**5-Aminopentanoic acid**

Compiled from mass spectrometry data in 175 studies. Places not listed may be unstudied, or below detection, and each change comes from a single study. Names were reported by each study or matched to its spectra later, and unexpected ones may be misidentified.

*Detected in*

* feces (Homo sapiens)	28 studies
* feces (Mus musculus)	24 studies
* cecal contents (Mus musculus)	9 studies
* blood serum (Mus musculus)	9 studies
* liver (Mus musculus)	8 studies
* rumen fluid (Bos taurus)	6 studies
* saliva (Homo sapiens)	5 studies
* colon contents (Mus musculus)	5 studies
* cecal contents (Gallus gallus)	4 studies
* urine (Homo sapiens)	4 studies
* intestinal contents (Mus musculus)	3 studies
* feces (Rattus norvegicus)	3 studies
* cecal content (Rattus norvegicus)	3 studies
* colon (Mus musculus)	2 studies
* gastrocnemius muscle (Mus musculus)	2 studies
* blood plasma (Mus musculus)	2 studies
* quadriceps muscle (Mus musculus)	2 studies
* blood serum (Rattus norvegicus)	2 studies
* salivary gland (Aedes aegypti)	1 study
* whole body (Anopheles coluzzii with Plasmodium falciparum)	1 study
* hemolymph (Bombus terrestris)	1 study
* rumen fluid (Bos grunniens)	1 study
* cultured cells (Candida albicans)	1 study
* rectal contents (Capra hircus)	1 study
* feces (Capra hircus)	1 study
* larva (Danio rerio)	1 study
* epidermis (Epinephelus fuscoguttatus x Epinephelus lanceolatus)	1 study
* hepatopancreas (Eriocheir sinensis)	1 study
* feces (Felis catus)	1 study
* tempeh (Glycine max with Rhizopus sp.)	1 study
* blood serum (Homo sapiens)	1 study
* HEK293 cells (Homo sapiens)	1 study
* colorectal tumor (Homo sapiens)	1 study
* vaginal secretion (Homo sapiens)	1 study
* vagina (Homo sapiens)	1 study
* colostrum (Homo sapiens)	1 study
* HepG2 cells (Homo sapiens)	1 study
* bronchial epithelial lining fluid (Homo sapiens)	1 study
* nasal lavage fluid (Homo sapiens)	1 study
* sputum (Homo sapiens)	1 study
* Ramos cells (Homo sapiens)	1 study
* PC-3M cells (Homo sapiens)	1 study
* patient-derived xenograft tumor (Homo sapiens with Mus musculus)	1 study
* breast tumor (Homo sapiens)	1 study
* semen (Homo sapiens)	1 study
* MCF-7 cells (Homo sapiens)	1 study
* MDA-MB-231 cells (Homo sapiens)	1 study
* glioblastoma xenograft (Homo sapiens with Mus musculus)	1 study
* Panc 10.05 cells (Homo sapiens)	1 study
* ISE6 cells (Ixodes scapularis)	1 study
* ISE6 cells (Ixodes scapularis with Anaplasma phagocytophilum)	1 study
* ISE6 cells (Ixodes scapularis with Borrelia burgdorferi)	1 study
* ISE6 cells (Ixodes scapularis with Rickettsia buchneri)	1 study
* mycelium (Kitasatospora aureofaciens)	1 study
* cultured cells (Klebsiella pneumoniae)	1 study
* lung (Mus musculus with Aspergillus fumigatus)	1 study
* heart left ventricle (Mus musculus)	1 study
* feces (Mus musculus with Rhizopus microsporus)	1 study
* colonic contents (Mus musculus)	1 study
* gut contents (Mus musculus)	1 study
* intestinal contents (Mus musculus with Escherichia coli)	1 study
* stomach (Mus musculus)	1 study
* epididymal white adipose tissue (Mus musculus)	1 study
* embryonic stem cells (Mus musculus)	1 study
* placenta (Mus musculus)	1 study
* cerebral cortex (Mus musculus)	1 study
* embryonic fibroblasts (Mus musculus)	1 study
* induced renal tubular epithelial cells (Mus musculus)	1 study
* peritoneal macrophages (Mus musculus)	1 study
* heart (Mus musculus)	1 study
* brain (Mus musculus)	1 study
* leaf (Nicotiana tabacum)	1 study
* rumen fluid (Ovis aries)	1 study
* rumen contents (Ovis aries)	1 study
* longissimus dorsi muscle (Ovis aries)	1 study
* liver (Rattus norvegicus)	1 study
* kidney (Rattus norvegicus)	1 study
* urine (Rattus norvegicus)	1 study
* blood serum (Sus scrofa)	1 study
* blood plasma (Sus scrofa)	1 study
* feces (Sus scrofa)	1 study
* cecal content (Sus scrofa)	1 study
* sausage (Sus scrofa)	1 study
* heart (Sus scrofa)	1 study
* soil (microbial community)	1 study
* grassland soil (microbial community)	1 study
* supragingival dental plaque (microbial community with Homo sapiens)	1 study
* hindgut (microbial community with Bombus terrestris)	1 study

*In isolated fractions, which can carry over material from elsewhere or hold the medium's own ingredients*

* cultured cells, culture medium (Enterococcus faecium)	1 study
* culture medium (Escherichia coli)	1 study
* cultured cells, culture medium (Escherichia coli)	1 study
* cultured cells, culture medium (Lacticaseibacillus rhamnosus)	1 study
* gut microbiome culture, culture medium (microbial community)	1 study
* anaerobic digester, supernatant (microbial community)	1 study

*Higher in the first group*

* broth after Fusobacterium mortiferum growth vs uninoculated broth — brain heart infusion broth culture medium of Fusobacterium mortiferum ATCC 25557 — 27-fold (n=4)
* 48 h vs 24 h after inoculation (after glucose depletion), ATG1-complemented strain — Candida albicans cells grown in YPD batch culture — 13-fold (n=3)
* 72 h vs 24 h after inoculation (after glucose depletion), ATG1-complemented strain — Candida albicans cells grown in YPD batch culture — 16-fold (n=3)
* antibiotic cocktail (3 days) vs untreated — faeces of 8-week-old male C57BL/6 mice — 4.5-fold (n=38)
* hypoxic-ischemic brain damage vs sham surgery, both given saline — colonic and rectal feces of neonatal Wistar rats — 2.6-fold (n=6)
* bare (plant exclusion) vs vegetated grassland — topsoil (0–10 cm) from field plots of a grassland plant-exclusion experiment — 1.7-fold (n=7)
* KMT9α siRNA knockdown vs control siRNA (72 h) — human PC-3M prostate cancer cells — 1.6-fold (n=6)
* intensive feeding on total mixed ration vs pasture grazing (60 days) — rumen fluid of Zhongdian yaks — 13-fold (n=7)
* chronic venous ulcer edge vs unwounded skin — skin biopsies from the lower leg of older human adults — 7.6-fold (n=9)

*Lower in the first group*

* control purified diet vs chow — feces of mice — 6.5-fold (n=5)
* 8 weeks after transfer to LBNL (LBNL chow) vs at UNC (UNC chow) — feces of Collaborative Cross mice — 1.9-fold (n=48)
* antibiotic treatment vs untreated — feces of female C57BL/6J mice — 18-fold (n=8)
* high-fat high-sucrose diet vs low-fat low-sucrose diet — liver of C57BL/6 mice — 1.7-fold (n=8)